Title: Negative-mode metabolite profile of fresh wolfberry (Lycium barbarum) shoot buds

Wolfberry tea is made in China from the young shoot tips of Lycium barbarum, here the cultivar Ningqicai No.1. These are freshly picked buds, taken from the top 4 cm of the shoots before any processing. They were freeze-dried and extracted in aqueous methanol, then measured by targeted LC-MS/MS in negative ion mode.

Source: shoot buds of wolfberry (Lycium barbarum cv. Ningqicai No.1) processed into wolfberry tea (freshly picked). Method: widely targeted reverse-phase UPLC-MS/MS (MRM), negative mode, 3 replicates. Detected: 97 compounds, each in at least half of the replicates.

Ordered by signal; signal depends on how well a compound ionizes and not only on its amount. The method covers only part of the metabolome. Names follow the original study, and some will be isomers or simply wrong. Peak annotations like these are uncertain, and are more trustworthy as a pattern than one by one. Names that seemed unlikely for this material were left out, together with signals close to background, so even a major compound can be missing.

{"metabolite": "alpha-Linolenic acid", "detected in": "3/3"}
{"metabolite": "Linoleic acid", "detected in": "3/3"}
{"metabolite": "Malic acid", "detected in": "3/3"}
{"metabolite": "Succinic acid", "detected in": "3/3"}
{"metabolite": "5-p-Coumaroylquinic acid (tentative)", "detected in": "3/3"}
{"metabolite": "Citric acid", "detected in": "3/3"}
{"metabolite": "Isocitric acid", "detected in": "3/3"}
{"metabolite": "Salicylic acid 2-O-glucoside", "detected in": "3/3"}
{"metabolite": "Quinic acid", "detected in": "3/3"}
{"metabolite": "Cryptochlorogenic acid", "detected in": "3/3"}
{"metabolite": "1-O-p-Coumaroyl-beta-D-glucose (tentative)", "detected in": "3/3"}
{"metabolite": "Chlorogenic acid", "detected in": "3/3"}
{"metabolite": "1-O-Feruloyl-beta-D-glucose", "detected in": "3/3"}
{"metabolite": "Sedoheptulose 7-phosphate", "detected in": "3/3"}
{"metabolite": "2-Oxoglutaric acid", "detected in": "3/3"}
{"metabolite": "Pantothenic acid", "detected in": "3/3"}
{"metabolite": "Arachidic acid", "detected in": "3/3"}
{"metabolite": "Salicylic acid", "detected in": "3/3"}
{"metabolite": "Tryptophan", "detected in": "3/3"}
{"metabolite": "Malonic acid", "detected in": "3/3"}
{"metabolite": "5-O-Feruloylquinic acid", "detected in": "3/3"}
{"metabolite": "Xanthosine", "detected in": "3/3"}
{"metabolite": "Uridine", "detected in": "3/3"}
{"metabolite": "Hyperoside", "detected in": "3/3"}
{"metabolite": "Kaempferol 3-O-rutinoside", "detected in": "3/3"}
{"metabolite": "Isochlorogenic acid B", "detected in": "3/3"}
{"metabolite": "1-Caffeoyl-beta-D-glucose (tentative)", "detected in": "3/3"}
{"metabolite": "Galactinol", "detected in": "3/3"}
{"metabolite": "Aspartic acid", "detected in": "3/3"}
{"metabolite": "Glucose 6-phosphate", "detected in": "3/3"}
{"metabolite": "Glucose 1-phosphate", "detected in": "3/3"}
{"metabolite": "Inositol", "detected in": "3/3"}
{"metabolite": "Fructose 6-phosphate", "detected in": "3/3"}
{"metabolite": "UDP-glucose", "detected in": "3/3"}
{"metabolite": "Glucose", "detected in": "3/3"}
{"metabolite": "Fructose", "detected in": "3/3"}
{"metabolite": "Mannose", "detected in": "3/3"}
{"metabolite": "4-Hydroxybenzoic acid", "detected in": "3/3"}
{"metabolite": "13-HODE (tentative)", "detected in": "3/3"}
{"metabolite": "9-HODE (tentative)", "detected in": "3/3"}
{"metabolite": "Sucrose", "detected in": "3/3"}
{"metabolite": "2-Isopropylmalic acid", "detected in": "3/3"}
{"metabolite": "Ribose", "detected in": "3/3"}
{"metabolite": "Maltose", "detected in": "3/3"}
{"metabolite": "Gluconic acid", "detected in": "3/3"}
{"metabolite": "Jasmonic acid", "detected in": "3/3"}
{"metabolite": "Shikimic acid", "detected in": "3/3"}
{"metabolite": "Trehalose", "detected in": "3/3"}
{"metabolite": "Fumaric acid", "detected in": "3/3"}
{"metabolite": "Caffeic acid", "detected in": "3/3"}
{"metabolite": "Abscisic acid", "detected in": "3/3"}
{"metabolite": "3,5-Dicaffeoylquinic acid", "detected in": "3/3"}
{"metabolite": "LPG 16:0", "detected in": "3/3"}
{"metabolite": "Threonic acid", "detected in": "3/3"}
{"metabolite": "Arabinose", "detected in": "3/3"}
{"metabolite": "Lycibarbarspermidine B", "detected in": "3/3"}
{"metabolite": "Glycerophosphoinositol", "detected in": "3/3"}
{"metabolite": "Pseudouridine", "detected in": "3/3"}
{"metabolite": "Lycibarbarspermidine C", "detected in": "3/3"}
{"metabolite": "Glutathione disulfide", "detected in": "3/3"}
{"metabolite": "Protocatechuic acid (tentative)", "detected in": "3/3"}
{"metabolite": "9,10,13-TriHOME", "detected in": "3/3"}
{"metabolite": "Xylose", "detected in": "3/3"}
{"metabolite": "Glucuronic acid", "detected in": "3/3"}
{"metabolite": "Xanthine", "detected in": "3/3"}
{"metabolite": "N1-Caffeoyl-N10-dihydrocaffeoylspermidine", "detected in": "3/3"}
{"metabolite": "3-Phosphoglyceric acid", "detected in": "3/3"}
{"metabolite": "Dihydroxyacetone phosphate", "detected in": "3/3"}
{"metabolite": "Palmitic acid", "detected in": "3/3"}
{"metabolite": "Galacturonic acid", "detected in": "3/3"}
{"metabolite": "Lauric acid", "detected in": "3/3"}
{"metabolite": "FA 18:2", "detected in": "3/3"}
{"metabolite": "UMP", "detected in": "3/3"}
{"metabolite": "ADP", "detected in": "3/3"}
{"metabolite": "Galactose", "detected in": "3/3"}
{"metabolite": "13-Hydroxyoctadecatrienoic acid", "detected in": "3/3"}
{"metabolite": "UDP", "detected in": "3/3"}
{"metabolite": "FA 16:1", "detected in": "3/3"}
{"metabolite": "LPI 18:3", "detected in": "3/3"}
{"metabolite": "Palmitoleic acid", "detected in": "3/3"}
{"metabolite": "Ferulic acid (tentative)", "detected in": "3/3"}
{"metabolite": "Phosphoethanolamine", "detected in": "3/3"}
{"metabolite": "12,13-DiHOME", "detected in": "3/3"}
{"metabolite": "Uracil", "detected in": "3/3"}
{"metabolite": "Rhamnose", "detected in": "3/3"}
{"metabolite": "Vanillic acid", "detected in": "3/3"}
{"metabolite": "UDP-xylose", "detected in": "2/3"}
{"metabolite": "Lycibarbarspermidine A", "detected in": "3/3"}
{"metabolite": "Fructose 1,6-bisphosphate", "detected in": "3/3"}
{"metabolite": "Lycibarbarspermidine I", "detected in": "3/3"}
{"metabolite": "LPI 18:2", "detected in": "3/3"}
{"metabolite": "ATP", "detected in": "3/3"}
{"metabolite": "9,10,11-Trihydroxy-12-octadecenoic acid", "detected in": "3/3"}
{"metabolite": "Trehalose 6-phosphate", "detected in": "3/3"}
{"metabolite": "NADP+", "detected in": "3/3"}
{"metabolite": "Jasmonoylisoleucine", "detected in": "3/3"}
{"metabolite": "UDP-N-acetylglucosamine", "detected in": "2/3"}

Near the top are tricarboxylic acid cycle organic acids (malic, succinic, citric and isocitric acid), along with unsaturated C18 fatty acids and several hydroxycinnamoyl-quinic acids, including chlorogenic and cryptochlorogenic acid. Salicylic acid appears both free and as its 2-O-glucoside. Signal in multiple-reaction monitoring depends on how well each compound ionizes, so ranks are only a rough guide to relative amounts.